Metabolites in orthotopic Hepa1-6 liver tumours in mice, positive-ion LC-MS (1 to 122 of 244)

Hepa1-6 mouse hepatoma cells were grown as orthotopic tumours in the mouse liver, a model of hepatocellular carcinoma, and untreated tumours were harvested. Tissue extracts in aqueous methanol were analysed by untargeted reverse-phase LC-MS in positive-ion mode.

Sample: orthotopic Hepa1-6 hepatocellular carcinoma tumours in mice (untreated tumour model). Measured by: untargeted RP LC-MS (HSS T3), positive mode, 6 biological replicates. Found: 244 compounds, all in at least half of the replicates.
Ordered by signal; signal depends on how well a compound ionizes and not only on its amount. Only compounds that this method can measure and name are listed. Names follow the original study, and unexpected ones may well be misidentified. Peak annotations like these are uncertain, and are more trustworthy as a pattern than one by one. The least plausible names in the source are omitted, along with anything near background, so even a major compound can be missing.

{"rank": 1, "name": "myo-Inositol or Fructose"}
{"rank": 2, "name": "Proline"}
{"rank": 3, "name": "Dihydroorotic acid"}
{"rank": 4, "name": "Phenylalanine"}
{"rank": 5, "name": "LPE 18:2"}
{"rank": 6, "name": "LPE P-16:0"}
{"rank": 7, "name": "Histidine"}
{"rank": 8, "name": "LPC 20:3"}
{"rank": 9, "name": "CAR 2:0"}
{"rank": 10, "name": "LPC 16:1"}
{"rank": 11, "name": "Glutathione disulfide"}
{"rank": 12, "name": "LPC 20:4"}
{"rank": 13, "name": "LPC 22:5"}
{"rank": 14, "name": "LPC O-16:0"}
{"rank": 15, "name": "Acetylglycine"}
{"rank": 16, "name": "Adenosine"}
{"rank": 17, "name": "CAR 4:0"}
{"rank": 18, "name": "Lysine"}
{"rank": 19, "name": "Nicotinamide"}
{"rank": 20, "name": "LPC 14:0"}
{"rank": 21, "name": "S-Lactoylglutathione"}
{"rank": 22, "name": "Arginine"}
{"rank": 23, "name": "Tryptophan"}
{"rank": 24, "name": "Ornithine"}
{"rank": 25, "name": "LPE P-18:1"}
{"rank": 26, "name": "LPC 22:4"}
{"rank": 27, "name": "S-Adenosylmethionine"}
{"rank": 28, "name": "LPC 18:1"}
{"rank": 29, "name": "CAR 4:0;OH"}
{"rank": 30, "name": "LPC 22:6"}
{"rank": 31, "name": "Histamine"}
{"rank": 32, "name": "LPC 20:2"}
{"rank": 33, "name": "Glutamine"}
{"rank": 34, "name": "GMP"}
{"rank": 35, "name": "Carnitine"}
{"rank": 36, "name": "LPC 18:2"}
{"rank": 37, "name": "MG 20:4"}
{"rank": 38, "name": "Valine"}
{"rank": 39, "name": "Betaine"}
{"rank": 40, "name": "Phe-Gly"}
{"rank": 41, "name": "LPC 16:0"}
{"rank": 42, "name": "CMP"}
{"rank": 43, "name": "SDMA"}
{"rank": 44, "name": "Gly-Phe"}
{"rank": 45, "name": "Kynurenine"}
{"rank": 46, "name": "N-Acetylalanine"}
{"rank": 47, "name": "LPC 18:3"}
{"rank": 48, "name": "5'-Methylthioadenosine"}
{"rank": 49, "name": "Tyrosine"}
{"rank": 50, "name": "N1-Methyl-2-pyridone-5-carboxamide"}
{"rank": 51, "name": "Adenine"}
{"rank": 52, "name": "MG 22:6"}
{"rank": 53, "name": "Glutamic acid"}
{"rank": 54, "name": "Dimethylarginine"}
{"rank": 55, "name": "LPC 20:5"}
{"rank": 56, "name": "Gly-Tyr"}
{"rank": 57, "name": "2-Aminoadipic acid"}
{"rank": 58, "name": "Uracil"}
{"rank": 59, "name": "Choline"}
{"rank": 60, "name": "CAR 14:0"}
{"rank": 61, "name": "Pro-Ile"}
{"rank": 62, "name": "LPC 20:1"}
{"rank": 63, "name": "4-Guanidinobutanoic acid"}
{"rank": 64, "name": "S-Adenosylhomocysteine"}
{"rank": 65, "name": "Leucine"}
{"rank": 66, "name": "N-Acetylasparagine"}
{"rank": 67, "name": "LPC 15:0"}
{"rank": 68, "name": "Xanthosine"}
{"rank": 69, "name": "Nicotinic acid"}
{"rank": 70, "name": "CDP-choline"}
{"rank": 71, "name": "LPC O-16:1"}
{"rank": 72, "name": "Urea"}
{"rank": 73, "name": "N-Acetylmethionine"}
{"rank": 74, "name": "Tyr-Glu"}
{"rank": 75, "name": "Spermidine"}
{"rank": 76, "name": "Cytidine"}
{"rank": 77, "name": "Glu-Leu"}
{"rank": 78, "name": "Riboflavin"}
{"rank": 79, "name": "Tyr-Asp"}
{"rank": 80, "name": "Phosphocholine"}
{"rank": 81, "name": "Pro-Leu"}
{"rank": 82, "name": "Gly-Lys"}
{"rank": 83, "name": "Pro-Hyp"}
{"rank": 84, "name": "Glu-Phe"}
{"rank": 85, "name": "gamma-Glu-Phe"}
{"rank": 86, "name": "LPC 18:0"}
{"rank": 87, "name": "Ser-Val"}
{"rank": 88, "name": "1-Methylguanosine"}
{"rank": 89, "name": "Guanine"}
{"rank": 90, "name": "Gln-Gly"}
{"rank": 91, "name": "N-Acetylglutamine"}
{"rank": 92, "name": "N6,N6,N6-Trimethyllysine"}
{"rank": 93, "name": "Pro-Tyr"}
{"rank": 94, "name": "MG 18:2"}
{"rank": 95, "name": "Glu-Glu"}
{"rank": 96, "name": "Phe-Glu"}
{"rank": 97, "name": "Sarcosine"}
{"rank": 98, "name": "Phe-Thr or Thr-Phe"}
{"rank": 99, "name": "2-Hydroxyglutaric acid"}
{"rank": 100, "name": "CAR 6:0"}
{"rank": 101, "name": "Asp-Leu"}
{"rank": 102, "name": "His-Leu"}
{"rank": 103, "name": "Cholesterol"}
{"rank": 104, "name": "Pyridoxal"}
{"rank": 105, "name": "Glu-Gly"}
{"rank": 106, "name": "Thymine"}
{"rank": 107, "name": "Putrescine"}
{"rank": 108, "name": "MG 14:0"}
{"rank": 109, "name": "MG 16:0"}
{"rank": 110, "name": "Thiamine"}
{"rank": 111, "name": "Ile-Thr"}
{"rank": 112, "name": "Ala-Phe"}
{"rank": 113, "name": "Arg-Ile"}
{"rank": 114, "name": "Ile-Asn"}
{"rank": 115, "name": "N2,N2-Dimethylguanosine"}
{"rank": 116, "name": "Alanine"}
{"rank": 117, "name": "Ile-Gln"}
{"rank": 118, "name": "Asparagine"}
{"rank": 119, "name": "1-Methyladenine"}
{"rank": 120, "name": "Pro-Thr"}
{"rank": 121, "name": "Ile-Ser"}
{"rank": 122, "name": "3-Methylhistidine"}

Amino acids, short-chain acylcarnitines, lysophosphatidylcholines and nucleotide-related compounds dominate the top, alongside the pyrimidine-synthesis intermediate dihydroorotic acid. Numerous dipeptides were also detected.